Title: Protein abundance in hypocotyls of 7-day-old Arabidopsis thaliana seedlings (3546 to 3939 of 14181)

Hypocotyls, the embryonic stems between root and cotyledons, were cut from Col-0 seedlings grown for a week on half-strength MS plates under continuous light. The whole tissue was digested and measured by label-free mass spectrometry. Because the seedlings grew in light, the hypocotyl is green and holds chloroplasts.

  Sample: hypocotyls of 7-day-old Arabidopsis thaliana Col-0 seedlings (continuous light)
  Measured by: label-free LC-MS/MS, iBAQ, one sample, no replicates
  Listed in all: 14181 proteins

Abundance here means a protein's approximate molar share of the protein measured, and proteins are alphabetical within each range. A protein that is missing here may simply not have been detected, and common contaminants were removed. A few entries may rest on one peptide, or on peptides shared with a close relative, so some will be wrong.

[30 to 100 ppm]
  ADT6 Arogenate dehydratase/prephenate dehydratase 6, chloroplastic [Q9SGD6]
  At1g02080 Uncharacterized protein At1g02080 [AT1G02080]
  At1g05270 (thale cress) hypothetical protein [AT1G05270]
  At1g14060 (thale cress) hypothetical protein [AT1G14060]
  At1g19880 Regulator of chromosome condensation (RCC1) family protein [AT1G19880]
  At1g27350 At1g27330 [AT1G27350]
  At1g29370 GBF-interacting protein 1 N-terminal domain-containing protein [AT1G29370]
  At1g51730 Ubiquitin-conjugating enzyme family protein [AT1G51730]
  At1g72640 At1g72640 [AT1G72640]
  At2g47850 Zinc finger CCCH domain-containing protein 32 [Q84W91]
  At3g46220 E3 UFM1-protein ligase 1 homolog [Q9LX73]
  At3g47910 USP domain-containing protein [AT3G47910]
  At4g17260 L-lactate dehydrogenase [AT4G17260]
  At4g27640 AT4G27640 protein [AT4G27640]
  At5g16940 Carbon-sulfur lyase [AT5G16940]
  At5g19050 Uncharacterized protein [AT5G19050]
  At5g28740 Uncharacterized protein [AT5G28740]
  AT5G35430
  At5g42570 Endoplasmic reticulum transmembrane protein [AT5G42570]
  At5g58110 AT5g58110/k21l19_90 [AT5G58110]
  AZI1 pEARLI1-like lipid transfer protein 1 [Q9SU35]
  CALS9 Callose synthase 9 [Q9SFU6]
  CBSX1 CBS domain-containing protein CBSX1, chloroplastic [O23193]
  CDC25 Dual specificity phosphatase Cdc25 [Q8GY31]
  CRWN4 Protein CROWDED NUCLEI 4 [Q9FLH0]
  CYP21-1 Peptidyl-prolyl cis-trans isomerase CYP21-1 [O49605]
  DUF1 DUF724 domain-containing protein 1 [Q9ZVT1]
  EHD1 EH domain-containing protein 1 [Q94CF0]
  EIF4B2 Eukaryotic translation initiation factor 4B2 [Q9SAD7]
  EXO70A1 Exocyst complex component EXO70A1 [Q9LZD3]
  FATA Oleoyl-acyl carrier protein thioesterase 1, chloroplastic [Q42561]
  FKBP20-2 Peptidyl-prolyl cis-trans isomerase FKBP20-2, chloroplastic [Q0WRJ7]
  GAE1 UDP-glucuronate 4-epimerase 1 [Q9M0B6]
  GPX8 Probable glutathione peroxidase 8 [Q8LBU2]
  GSH3 Probable glutamate dehydrogenase 3 [Q9S7A0]
  HOZ Non-canonical heme oxygenase HOZ, chloroplastic [Q8LDU1]
  HSP90-1 Heat shock protein 90-1 [P27323]
  MBD11 Methyl-CpG-binding domain-containing protein 11 [Q9LW00]
  MIND1 Septum site-determining protein minD homolog, chloroplastic [Q9MBA2]
  MNS1 Mannosyl-oligosaccharide 1,2-alpha-mannosidase MNS1 [Q9C512]
  MPK8 Mitogen-activated protein kinase 8 [Q9LM33]
  MSI2 WD-40 repeat-containing protein MSI2 [O22468]
  MSSP2 Monosaccharide-sensing protein 2 [Q8LPQ8]
  ndhU NAD(P)H-quinone oxidoreductase subunit U, chloroplastic [Q84VQ4]
  NSN1 Guanine nucleotide-binding protein-like NSN1 [Q9M8Z5]
  NUA Nuclear-pore anchor [A4GSN8]
  NUDT7 Nudix hydrolase 7 [Q9SU14]
  PCBER1 Phenylcoumaran benzylic ether reductase 1 [Q9T030]
  PDR2 Probable manganese-transporting ATPase PDR2 [Q9LT02]
  PVA42 Vesicle-associated protein 4-2 [Q8VYN2]
  RABF2B Ras-related protein RABF2b [Q9SN68]
  RAF1.2 Rubisco accumulation factor 1.2, chloroplastic [Q9SR19]
  RIBA2 Monofunctional riboflavin biosynthesis protein RIBA 2, chloroplastic [Q6NLQ7]
  RPL21M Large ribosomal subunit protein bL21m [Q8L9A0]
  SPT6 Transcription elongation factor SPT6 homolog [A8MS85]
  XXT2 Xyloglucan 6-xylosyltransferase 2 [O22775]

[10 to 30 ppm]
  AAE5 Probable acyl-activating enzyme 5, peroxisomal [Q9FFE6]
  AAK6 Adenylate kinase isoenzyme 6 homolog [Q9FJI1]
  AAO L-ascorbate oxidase [Q8LPL3]
  ABCG12 ABC transporter G family member 12 [Q9C8K2]
  ACA11 Putative calcium-transporting ATPase 11, plasma membrane-type [Q9M2L4]
  AGD6 Probable ADP-ribosylation factor GTPase-activating protein AGD6 [Q9M354]
  AHL15 AT-hook motif nuclear-localized protein 15 [Q9M2S3]
  AHL20 AT-hook motif nuclear-localized protein 20 [Q8GWQ2]
  AK3 Aspartokinase 3, chloroplastic [Q9S702]
  AP17 AP-2 complex subunit sigma [Q84WL9]
  AP5M AP-5 complex subunit mu [Q8W0Z6]
  APR2 5'-adenylylsulfate reductase 2, chloroplastic [P92981]
  APS3 ATP-sulfurylase 3, chloroplastic [O23324]
  ARAC6 Rac-like GTP-binding protein ARAC6 [Q9SBJ6]
  ARASP2 Probable membrane metalloprotease ARASP2, chloroplastic [O23053]
  ARL8B ADP-ribosylation factor-like protein 8b [Q93Y31]
  At1g02150 Pentatricopeptide repeat-containing protein At1g02150 [Q8LPS6]
  At1g02475 Polyketide cyclase/dehydrase and lipid transport superfamily protein [AT1G02475]
  At1g06900 Nardilysin-like [F4HNU6]
  At1g10580 Pre-mRNA-processing factor 17 [AT1G10580]
  At1g11820 Glucan endo-1,3-beta-glucosidase 1 [O65399]
  At1g14710 (thale cress) hypothetical protein [AT1G14710]
  At1g15730 At1g15730/F7H2_7 [AT1G15730]
  At1g16790 At1g16790 [AT1G16790]
  At1g19110 Inter-alpha-trypsin inhibitor heavy chain-like protein [AT1G19110]
  At1g21770 Acyl-CoA N-acyltransferases (NAT) superfamily protein [AT1G21770]
  At1g23100 Protein groES [AT1G23100]
  At1g27530 Ubiquitin-fold modifier-conjugating enzyme 1 [Q9SXC8]
  At1g28350 Tyrosine--tRNA ligase 2, cytoplasmic [F4HWL4]
  At1g29380 Carbohydrate-binding X8 domain superfamily protein [AT1G29380]
  At1g29700 (thale cress) hypothetical protein [AT1G29700]
  At1g29840 Alpha/beta-Hydrolases superfamily protein [AT1G29840]
  At1g33170 Probable methyltransferase PMT18 [Q9C884]
  At1g36730 Probable eukaryotic translation initiation factor 5-1 [Q9C8F1]
  At1g49140 NADH dehydrogenase [ubiquinone] 1 beta subcomplex subunit 10-A [Q9M9B4]
  At1g55890 Small ribosomal subunit protein mS78 (rPPR3a) [Q9LG23]
  At1g56423 Uncharacterized protein [AT1G56423]
  At1g60000 AT1G60000 protein [AT1G60000]
  At1g60080 Ribosomal RNA-processing protein 43 [AT1G60080]
  At1g65900 Plant/protein [AT1G65900]
  At1g66080 Uncharacterized protein [AT1G66080]
  At1g67950 RRM domain-containing protein [AT1G67950]
  At1g69250 Uncharacterized protein [AT1G69250]
  At1g69340 (thale cress) hypothetical protein [AT1G69340]
  At1g73650 Steroid 5-alpha reductase C-terminal domain-containing protein [AT1G73650]
  At1g76020 Thioredoxin-like fold domain-containing protein [AT1G76020]
  At1g77540 Acetyltransferase At1g77540 [Q9CAQ2]
  At1g80930 At1g80930/F23A5_23 [AT1G80930]
  At2g16790 Gluconokinase [Q9SLE0]
  AT2G17930
  At2g18510 Splicing factor 3B subunit 4 [AT2G18510]
  At2g19680 Copia-like retroelement pol polyprotein [AT2G19680]
  At2g20050/At2g20040 Protein phosphatase 2C and cyclic nucleotide-binding/kinase domain-containing protein [Q9SL76]
  At2g24860 At2g24860/F27C12.22 [AT2G24860]
  At2g25355 Ribosomal RNA-processing protein 40 [AT2G25355]
  At2g27290 At2g27290 [AT2G27290]
  At2g29320 Tropinone reductase homolog At2g29320 [Q9ZW15]
  At2g31060 Putative GTP-binding protein [AT2G31060]
  At2g31410 Coiled-coil domain-containing protein 86 [AT2G31410]
  At2g32580 Transmembrane protein, putative (DUF1068) [AT2G32580]
  At2g34560 (thale cress) hypothetical protein [AT2G34560]
  At2g42320 Uncharacterized protein At2g42320 [AT2G42320]
  At2g44230 At2g44230/F4I1.4 [AT2G44230]
  At2g44525 NADH dehydrogenase [ubiquinone] 1 alpha subcomplex assembly factor 3 [AT2G44525]
  At3g01850 Ribulose-phosphate 3-epimerase [AT3G01850]
  At3g02510 Regulator of chromosome condensation (RCC1) family protein [AT3G02510]
  At3g02770 Putative 4-hydroxy-4-methyl-2-oxoglutarate aldolase 1 [Q9M8R9]
  At3g03330 AT3g03330/T21P5_25 [AT3G03330]
  At3g05230 Signal peptidase complex subunit 3A [Q9MA96]
  At3g07810 Putative RNA-binding protein [AT3G07810]
  At3g08860 Alanine--glyoxylate aminotransferase 2 homolog 3, mitochondrial [Q9SR86]
  At3g12010 C18orf8 [AT3G12010]
  At3g15410 Leucine-rich repeat (LRR) family protein [AT3G15410]
  At3g15610 Serine-threonine kinase receptor-associated protein [AT3G15610]
  AT3G15690
  At3g16190 Probable inactive nicotinamidase At3g16190 [Q93Z51]
  At3g17930 DAC [AT3G17930]
  At3g18940 Uncharacterized protein At3g18940 [AT3G18940]
  At3g23325 Uncharacterized protein At3g23325 [Q9LW64]
  At3g28270 UPF0496 protein At3g28270 [Q9LHD9]
  At3g42630 Pentatricopeptide repeat-containing protein At3g42630 [Q9M2A1]
  At3g46490 2-oxoglutarate (2OG) and Fe(II)-dependent oxygenase superfamily protein [AT3G46490]
  At3g50270 HXXXD-type acyl-transferase family protein [AT3G50270]
  At3g51890 Clathrin light chain 3 [F4J5M9]
  At3g54760 Dentin sialophosphoprotein-like protein [AT3G54760]
  At3g56060 Glucose-methanol-choline oxidoreductase N-terminal domain-containing protein [AT3G56060]
  AT3G56430
  At3g59500 Integral membrane HRF1 family protein [AT3G59500]
  At3g62730 Desiccation-like protein [AT3G62730]
  At4g00560 NAD(P)-binding Rossmann-fold superfamily protein [AT4G00560]
  At4g01130 GDSL esterase/lipase At4g01130 [Q9M153]
  At4g02480 Uncharacterized protein At4g02480 [AT4G02480]
  At4g03200 Uncharacterized protein At4g03200 [AT4G03200]
  At4g04200 Signal peptidase complex subunit 2 [AT4G04200]
  At4g04320 Malonyl-CoA decarboxylase family protein [AT4G04320]
  At4g10050 Protein phosphatase methylesterase 1 [AT4G10050]
  At4g10100 Molybdopterin synthase sulfur carrier subunit [Q9S7A3]
  At4g12310 CYP706A5 [AT4G12310]
  At4g12790 GPN-loop GTPase 3 [AT4G12790]
  At4g12830 AT4g12830/T20K18_180 [AT4G12830]
  At4g13720 Inosine triphosphate pyrophosphatase [Q8L968]
  At4g14360 Probable methyltransferase PMT3 [Q93YV7]
  At4g15520 tRNA/rRNA methyltransferase SpoU type domain-containing protein [AT4G15520]
  AT4G16200
  At4g18930 Cyclic phosphodiesterase [O04147]
  At4g21110 AT4g21110/F7J7_50 [AT4G21110]
  At4g22285 Ubiquitin C-terminal hydrolases superfamily protein [AT4G22285]
  At4g22300 Probable carboxylesterase SOBER1-like [Q8GYK2]
  AT4G23820
  At4g24930 Thylakoid lumenal 17.9 kDa protein, chloroplastic [Q9SW33]
  At4g25680 PPPDE domain-containing protein [AT4G25680]
  At4g35850 Pentatricopeptide repeat-containing protein At4g35850, mitochondrial [Q8VYR5]
  At4g36530 AT4G36530 protein [AT4G36530]
  At4g37190 Protein misato homolog 1 [AT4G37190]
  At4g38930 Ubiquitin fusion degradation UFD1 family protein [AT4G38930]
  At5g01390 J domain-containing protein [AT5G01390]
  AT5G06260
  At5g06660 Calcium load-activated calcium channel [AT5G06660]
  At5g12410 THUMP domain-containing protein [AT5G12410]
  At5g14680 Adenine nucleotide alpha hydrolases-like superfamily protein [AT5G14680]
  At5g14720 Uncharacterized protein At5g14720 [AT5G14720]
  At5g15610 Uncharacterized protein At5g15610 [AT5G15610]
  At5g16040 At5g16040 [AT5G16040]
  At5g24260 At5g24260 [AT5G24260]
  At5g24690 Uncharacterized protein At5g24690 [AT5G24690]
  At5g27450 Mevalonate kinase [P46086]
  At5g27560 DUF1995 domain protein, putative (DUF1995) [AT5G27560]
  At5g42720 Beta-1,3-glucanase-like protein [AT5G42720]
  At5g47540 Putative MO25-like protein At5g47540 [Q9FGK3]
  At5g48220 indole-3-glycerol-phosphate synthase [AT5G48220]
  At5g48335 At5g48335 [AT5G48335]
  At5g51880 Fe2OG dioxygenase domain-containing protein [AT5G51880]
  At5g53070 Large ribosomal subunit protein bL9c [AT5G53070]
  At5g55610 Isopentenyl-diphosphate delta-isomerase [AT5G55610]
  At5g57120 Srp40 C-terminal domain-containing protein [AT5G57120]
  At5g58100 Transmembrane protein [AT5G58100]
  At5g62290 Chloride conductance regulatory protein ICln [Q9LVA7]
  AT5G62720
  At5g64270 Nuclear protein-like [AT5G64270]
  At5g64380 fructose-bisphosphatase [AT5G64380]
  At5g65950 Uncharacterized protein At5g65950 [AT5G65950]
  At5g66550 Maf-like protein [AT5G66550]
  AT5G66860
  ATG8A Autophagy-related protein 8a [Q8LEM4]
  ATJ13 Chaperone protein dnaJ 13 [Q39079]
  ATJ15 Chaperone protein dnaJ 15 [Q9ZSY2]
  BAK1 BRASSINOSTEROID INSENSITIVE 1-associated receptor kinase 1 [Q94F62]
  BCHC2 BEACH domain-containing protein C2 [F4IG73]
  BGAL3 Beta-galactosidase 3 [Q9SCV9]
  BGLU31 Beta-glucosidase 31 [Q9FLU9]
  BIG Auxin transport protein BIG [Q9SRU2]
  BOLA2 Protein BOLA2 [Q9FIC3]
  BON2 Protein BONZAI 2 [Q5S1W2]
  CAO Signal recognition particle 43 kDa protein, chloroplastic [O22265]
  CASP3 Casparian strip membrane protein 3 [Q9ZQI2]
  CBSCBSPB4 [AT5G50640]
  ChiC Class V chitinase [O81862]
  CLASP CLIP-associated protein [Q8RWY6]
  CLC-B Chloride channel protein CLC-b [P92942]
  CLPR2 ATP-dependent Clp protease proteolytic subunit-related protein 2, chloroplastic [Q9XJ36]
  CML42 Calcium-binding protein CML42 [Q9SVG9]
  COG5 Conserved oligomeric Golgi complex subunit 5 [Q9C9V9]
  CRR6 Protein CHLORORESPIRATORY REDUCTION 6, chloroplastic [O82258]
  CSLB4 Cellulose synthase-like protein B4 [O80891]
  CTPA2 Carboxyl-terminal-processing peptidase 2, chloroplastic [O23614]
  CuAOgamma2 Amine oxidase [copper-containing] gamma 2 [Q9M2B9]
  CXE7 Probable carboxylesterase 7 [Q9ZQ91]
  DCI1 Delta(3,5)-Delta(2,4)-dienoyl-CoA isomerase, peroxisomal [Q9FHR8]
  DEGP9 Protease Do-like 9 [Q9FL12]
  DEX1 Protein DEFECTIVE IN EXINE FORMATION 1 [F4IYM4]
  DHAPRD Glycerol-3-phosphate dehydrogenase [NAD(+)] 1, chloroplastic [Q9SCX9]
  DIR1 Putative lipid-transfer protein DIR1 [Q8W453]
  ECA2 Calcium-transporting ATPase 2, endoplasmic reticulum-type [O23087]
  ECI2 Enoyl-CoA delta isomerase 2, peroxisomal [O23299]
  EIF(ISO)4G2 Eukaryotic translation initiation factor isoform 4G-2 [O82233]
  EIF4B3 Eukaryotic translation initiation factor 4B3 [Q9SZP8]
  ENODL3 Early nodulin-like protein 3 [F4JL85]
  EXO84B Exocyst complex component EXO84B [Q9LTB0]
  EXPA10 Expansin-A10 [Q9LDR9]
  FAD6 Omega-6 fatty acid desaturase, chloroplastic [P46312]
  FAD7 sn-2 acyl-lipid omega-3 desaturase (ferredoxin), chloroplastic [P46310]
  FER Receptor-like protein kinase FERONIA [Q9SCZ4]
  FHY Bifunctional riboflavin kinase/FMN phosphatase [Q84MD8]
  FKBP16-1 Peptidyl-prolyl cis-trans isomerase FKBP16-1, chloroplastic [Q944B0]
  FKBP65 Peptidyl-prolyl cis-trans isomerase FKBP65 [Q9FJL3]
  FLA18 Fasciclin-like arabinogalactan protein 18 [Q93W32]
  FOLB2 Dihydroneopterin aldolase 2 [Q9FM54]
  FOLD1 Bifunctional protein FolD 1, mitochondrial [A2RVV7]
  FYPP1 Phytochrome-associated serine/threonine-protein phosphatase 1 [Q9SX52]
  GAT1 Thioredoxin M3, chloroplastic [Q9SEU7]
  GB1 Guanine nucleotide-binding protein subunit beta [P49177]
  GBF1 G-box-binding factor 1 [P42774]
  GCD1 Small ribosomal subunit protein mS75 [Q9LVA9]
  GGP3 Gamma-glutamyl peptidase 3 [Q9M0A5]
  GLO3 Peroxisomal (S)-2-hydroxyacid oxidase GLO3 [Q24JJ8]
  GNA1 Glucosamine 6-phosphate N-acetyltransferase [Q9LFU9]
  GSTZ1 Glutathione S-transferase Z1 [Q9ZVQ3]
  GUN4 Tetrapyrrole-binding protein, chloroplastic [Q9LX31]
  HCAR 7-hydroxymethyl chlorophyll a reductase, chloroplastic [Q8GS60]
  HERK1 Receptor-like protein kinase HERK 1 [Q9LX66]
  HMA1 Probable cadmium/zinc-transporting ATPase HMA1, chloroplastic [Q9M3H5]
  HRD3A ERAD-associated E3 ubiquitin-protein ligase component HRD3A [Q9LM25]
  IBL1 Transcription factor IBH1-like 1 [Q9M0B9]
  ICDH Peroxisomal isocitrate dehydrogenase [NADP] [Q9SLK0]
  IF3-2 Translation initiation factor IF3-2, chloroplastic [O82234]
  ILL2 IAA-amino acid hydrolase ILR1-like 2 [P54970]
  IPI:F1
  IPP2 Isopentenyl-diphosphate Delta-isomerase II, chloroplastic [Q42553]
  IPS2 Inositol-3-phosphate synthase isozyme 2 [Q38862]
  IPUT1 Inositol phosphorylceramide glucuronosyltransferase 1 [Q8GWB7]
  KAT1 3-ketoacyl-CoA thiolase 1, peroxisomal [Q8LF48]
  KDSA2 2-dehydro-3-deoxyphosphooctonate aldolase 2 [Q6NQL4]
  KIN1 Stress-induced protein KIN1 [P18612]
  KIN13B Kinesin-like protein KIN-13B [Q940Y8]
  KINB2 SNF1-related protein kinase regulatory subunit beta-2 [Q9SCY5]
  KO Ent-kaurene oxidase, chloroplastic [Q93ZB2]
  LARP6B La-related protein 6B [O80567]
  LCAT1 Lecithin-cholesterol acyltransferase-like 1 [Q9FZI8]
  LCY1 Lycopene beta cyclase, chloroplastic [Q38933]
  LIF2 Heterogeneous nuclear ribonucleoprotein Q [Q9ASP6]
  LPAT1 1-acyl-sn-glycerol-3-phosphate acyltransferase LPAT1, chloroplastic [Q8GXU8]
  LPR2 Multicopper oxidase LPR2 [Q949X9]
  LRX6 Leucine-rich repeat extensin-like protein 6 [Q9LUI1]
  LSMT-L [Fructose-bisphosphate aldolase]-lysine N-methyltransferase, chloroplastic [Q9XI84]
  LTP6 Non-specific lipid-transfer protein 6 [Q9LDB4]
  LTPG14 Non-specific lipid transfer protein GPI-anchored 14 [O64865]
  LUT2 Lycopene epsilon cyclase, chloroplastic [Q38932]
  LYSA1 Diaminopimelate decarboxylase 1, chloroplastic [Q949X7]
  MAEA Protein MAEA homolog [Q9M2V9]
  MEB1 Membrane protein of ER body 1 [Q8W4P8]
  MEE23 Monolignol oxidoreductase AtBBE-like 15 [O64743]
  MFDX2 Adrenodoxin-like protein 2, mitochondrial [Q8S904]
  MFL1 Protein MITOFERRINLIKE 1, chloroplastic [Q9FHX2]
  MKK5 Mitogen-activated protein kinase kinase 5 [Q8RXG3]
  MO2 Monooxygenase 2 [O81816]
  MORF1 Multiple organellar RNA editing factor 1, mitochondrial [O49429]
  MSL1 Mechanosensitive ion channel protein 1, mitochondrial [Q8VZL4]
  MSRA3 Peptide methionine sulfoxide reductase A3 [Q9LY14]
  MTV1 Protein MODIFIED TRANSPORT TO THE VACUOLE 1 [Q9C5H4]
  NCER2 Neutral ceramidase 2 [Q304B9]
  NFYC9 Nuclear transcription factor Y subunit C-9 [Q8L4B2]
  NIC1 Nicotinamidase 1 [Q8S8F9]
  NOP2A 25S rRNA (cytosine-C(5))-methyltransferase NOP2A [Q9FG73]
  NPR5 Regulatory protein NPR5 [Q9ZVC2]
  NRP2 NAP1-related protein 2 [Q8LC68]
  NUDT20 Nudix hydrolase 20, chloroplastic [Q8VXZ0]
  NUP58 Nuclear pore complex protein NUP58 [Q8RWH9]
  OEP21B Outer envelope pore protein 21B, chloroplastic [Q9FPG2]
  OEP7 Outer envelope membrane protein 7 [Q9SVC4]
  ORRM2 Organelle RRM domain-containing protein 2, mitochondrial [Q9FIU6]
  OTU5 OVARIAN TUMOR DOMAIN-containing deubiquitinating enzyme 5 [Q9LYC7]
  PAL2 Phenylalanine ammonia-lyase 2 [P45724]
  PAT24 Protein S-acyltransferase 24 [Q52T38]
  PATL5 Patellin-5 [Q9M0R2]
  PBE2 Proteasome subunit beta type-5-B [Q9LIP2]
  PECT1 Ethanolamine-phosphate cytidylyltransferase [Q9ZVI9]
  PFK7 ATP-dependent 6-phosphofructokinase 7 [Q9C5J7]
  PMAT1 Phenolic glucoside malonyltransferase 1 [Q940Z5]
  PME61 Probable pectinesterase/pectinesterase inhibitor 61 [Q9FK05]
  PNSL1 Photosynthetic NDH subunit of lumenal location 1, chloroplastic [O80634]
  POT3 Potassium transporter 3 [Q9FE38]
  PPD2 PsbP domain-containing protein 2, chloroplastic [Q8VY52]
  PRN2 Pirin-like protein 2 [Q9ZW82]
  PRP3 Proline-rich protein 3 [Q9LZJ7]
  PRP4 Proline-rich protein 4 [Q9T0I5]
  PRS1 Ribose-phosphate pyrophosphokinase 1, chloroplastic [Q42581]
  PSRP6 Large ribosomal subunit protein cL38 [Q9FKP0]
  PUX10 Plant UBX domain-containing protein 10 [Q9M0N1]
  PUX5 Plant UBX domain-containing protein 5 [Q7Y175]
  PVA21 Vesicle-associated protein 2-1 [Q9LVU1]
  PXG4 Probable peroxygenase 4 [Q9CAB7]
  RABA1B Ras-related protein RABA1b [Q39222]
  RABA5B Ras-related protein RABA5b [Q9SRS5]
  RABD1 Ras-related protein RABD1 [Q9ZRE2]
  RAD23B Ubiquitin receptor RAD23b [Q84L33]
  RBP47A Polyadenylate-binding protein RBP47A [F4I3B3]
  RBP47B Polyadenylate-binding protein RBP47B [Q0WW84]
  RBX1A RING-box protein 1a [Q940X7]
  RDL2 Probable cysteine protease RDL2 [Q9LT77]
  RGTA1 Geranylgeranyl transferase type-2 subunit alpha 1 [Q8VYB7]
  RLK902 Probable inactive receptor kinase RLK902 [Q9LVI6]
  RPL18AC Large ribosomal subunit protein eL20x [Q9LUD4]
  RPL27AC Large ribosomal subunit protein uL15x [P49637]
  rpl32 Large ribosomal subunit protein bL32c [P61847]
  RPL35D Large ribosomal subunit protein uL29w [Q9LZ41]
  RPL7A Large ribosomal subunit protein uL30z [Q9SAI5]
  RPP2D Large ribosomal subunit protein P2w [Q9LXM8]
  RPS26A Small ribosomal subunit protein eS26y [P49206]
  RPS4D Small ribosomal subunit protein eS4x [Q8VYK6]
  RTNLB8 Reticulon-like protein B8 [Q9SS37]
  S-ACP-DES5 Stearoyl-[acyl-carrier-protein] 9-desaturase 5, chloroplastic [Q9M879]
  SAD2 Importin beta-like SAD2 [F4IRR2]
  SBT1.5 Subtilisin-like protease SBT1.5 [Q9LUM3]
  SDH2-2 Succinate dehydrogenase [ubiquinone] iron-sulfur subunit 2, mitochondrial [Q8LB02]
  SEC10a Exocyst complex component SEC10a [X5JA13]
  SEC15B Exocyst complex component SEC15B [F4JHH5]
  SEC23D Protein transport protein SEC23 D [Q9ZQH3]
  SFP1 Sugar transporter ERD6-like 17 [Q94CI7]
  SG1 protein SLOW GREEN 1, chloroplastic [Q9LS48]
  SH3P1 SH3 domain-containing protein 1 [Q9C865]
  SH3P2 SH3 domain-containing protein 2 [Q8VWF1]
  SIRB Sirohydrochlorin ferrochelatase, chloroplastic [Q84JH7]
  SMU1 Suppressor of mec-8 and unc-52 protein homolog 1 [Q8W117]
  SS3 Starch synthase 3, chloroplastic/amyloplastic [F4IAG2]
  SS4 Probable starch synthase 4, chloroplastic/amyloplastic [Q0WVX5]
  SSRP1 FACT complex subunit SSRP1 [Q05153]
  STY17 Serine/threonine-protein kinase STY17 [Q8RWL6]
  SYNC2 Asparagine--tRNA ligase, cytoplasmic 2 [Q9SW95]
  SYP32 Syntaxin-32 [Q9LK09]
  TFCA Tubulin-folding cofactor A [O04350]
  THY-1 Bifunctional dihydrofolate reductase-thymidylate synthase 1 [Q05762]
  TIC22L Protein TIC 22-like, chloroplastic [F4J469]
  TIM10 Mitochondrial import inner membrane translocase subunit TIM10 [Q9ZW33]
  TIM9 Mitochondrial import inner membrane translocase subunit TIM9 [Q9XGX9]
  TOM2A Tobamovirus multiplication protein 2A [Q9C5W7]
  TOM7-1 Mitochondrial import receptor subunit TOM7-1 [Q9ASY8]
  TOPP1 Serine/threonine-protein phosphatase PP1 isozyme 1 [P30366]
  TOPP2 Serine/threonine-protein phosphatase PP1 isozyme 2 [P48482]
  TPR4 [AT1G04530]
  TRI Tropinone reductase homolog At2g29330 [Q9ZW16]
  TRM82 [AT1G03110]
  TRPA1 Tryptophan synthase alpha chain [O22765]
  TRS130 Trafficking protein particle complex II-specific subunit 130 homolog [F4K0C4]
  U2AF35B Splicing factor U2af small subunit B [Q9FMY5]
  UGT71B7 UDP-glycosyltransferase 71B7 [Q9LSY5]
  UGT71C4 Flavonol 3-O-glucosyltransferase UGT71C4 [Q9LML6]
  UGT74F2 UDP-glycosyltransferase 74F2 [O22822]
  URH1 Uridine nucleosidase 1 [Q9SJM7]
  UROS Uroporphyrinogen-III synthase, chloroplastic [O48721]
  VAMP714 Vesicle-associated membrane protein 714 [Q9FMR5]
  VHA-d1 V-type proton ATPase subunit d1 [Q9LJI5]
  VIP1 Transcription factor VIP1 [Q9MA75]
  VPS39 Vacuolar sorting protein 39 [Q8L5Y0]
  VPS53 Vacuolar protein sorting-associated protein 53 A [Q0WQF4]
  WAV2 Alpha/beta hydrolase domain-containing protein WAV2 [Q8RXP6]
  XPT Xylulose 5-phosphate/phosphate translocator, chloroplastic [Q9LF61]
  XTH14 Xyloglucan endotransglucosylase/hydrolase protein 14 [Q9ZSU4]
  YBEY Endoribonuclease YBEY, chloroplastic [Q8L5Z4]